Title: Polar metabolites in Lu-139 small cell lung cancer xenografts after one day of NAMPT inhibitor GNE-617 on a niacin-free diet

Human Lu-139 small cell lung carcinoma cells were grown as subcutaneous tumours in immunodeficient NOG mice. The mice were fed a niacin-free diet for three days, which lowers circulating nicotinic acid riboside, an NAD precursor that tumours can use without NAMPT. Daily oral GNE-617 was then started, and tumours taken one day later were compared with tumours from mice on the niacin-free diet alone. GNE-617 inhibits NAMPT, the enzyme that recycles nicotinamide into NAD in the salvage pathway.

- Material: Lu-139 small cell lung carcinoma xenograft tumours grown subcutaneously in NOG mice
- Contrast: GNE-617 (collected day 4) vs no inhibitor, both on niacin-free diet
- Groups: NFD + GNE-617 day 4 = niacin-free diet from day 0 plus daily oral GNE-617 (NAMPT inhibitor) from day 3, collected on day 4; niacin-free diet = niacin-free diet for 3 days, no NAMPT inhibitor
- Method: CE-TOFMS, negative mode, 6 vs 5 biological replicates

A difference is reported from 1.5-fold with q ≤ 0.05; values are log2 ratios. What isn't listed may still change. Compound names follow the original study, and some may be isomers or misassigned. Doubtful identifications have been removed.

Of 49 compounds tested, 3 were higher and 4 lower in “NFD + GNE-617 day 4” than in “niacin-free diet”.

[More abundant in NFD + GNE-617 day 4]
molecule	log2 ratio	replicates agreeing
Dihydroxyacetone phosphate	+1.0	5/5
IMP	+0.7	6/6
3-Phosphoglyceric acid	+0.6	6/6

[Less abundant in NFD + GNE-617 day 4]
molecule	log2 ratio	replicates agreeing
NADPH	-1.1	6/6
6-Phosphogluconic acid	-1.0	5/5
NADH	-0.9	4/4
NADP+	-0.8	6/6

The reduced and phosphorylated NAD cofactors (NADH, NADP+ and NADPH) are all lower in treated tumours, as expected when NAD synthesis is blocked. Dihydroxyacetone phosphate, which sits just upstream of the NAD-dependent GAPDH step in glycolysis, is higher, and 6-phosphogluconate, a product of the NADP+-dependent oxidative pentose phosphate pathway, is lower. Xenograft tumours also contain mouse stroma and blood, which contribute to the measured metabolites.